Leaf metabolite changes in Arabidopsis med16 mutants 24 hours after Pseudomonas syringae infection

The med16 (sfr6-2) T-DNA mutant lacks a tail-module subunit of the Mediator transcriptional co-regulator and is more susceptible to Pseudomonas syringae than wild type. Leaves of 5-week-old mutant plants were infiltrated with P. syringae pv. tomato DC3000 or with buffer and harvested after 24 hours. Metabolites were profiled by reverse-phase LC-MS in positive ion mode.

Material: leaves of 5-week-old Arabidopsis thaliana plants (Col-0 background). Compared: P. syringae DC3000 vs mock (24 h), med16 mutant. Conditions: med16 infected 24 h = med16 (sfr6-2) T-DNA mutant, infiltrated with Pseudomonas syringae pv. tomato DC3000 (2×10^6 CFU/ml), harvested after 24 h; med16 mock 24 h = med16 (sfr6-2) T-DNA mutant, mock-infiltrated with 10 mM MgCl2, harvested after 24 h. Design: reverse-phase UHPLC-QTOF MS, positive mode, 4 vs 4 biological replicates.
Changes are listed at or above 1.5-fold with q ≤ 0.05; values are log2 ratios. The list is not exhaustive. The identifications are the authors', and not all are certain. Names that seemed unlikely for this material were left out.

Of 44 compounds tested, 7 were higher and none lower in “med16 infected 24 h” than in “med16 mock 24 h”.

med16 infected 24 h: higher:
Jasmonoylisoleucine: +2.4, q=0.05; Pipecolic acid: +2.1, q=0.006; Methionine: +1.9, q=0.006; LPE 16:0: +1.8, q=0.02; LPC 16:0: +1.6, q=0.04; LPC 18:1: +1.5, q=0.01; LPC 18:0: +1.5, q=0.03.

Early after infection, the active jasmonate jasmonoyl-isoleucine and the defence signal pipecolic acid rise in this mutant, together with methionine and several saturated and monounsaturated lysophospholipids.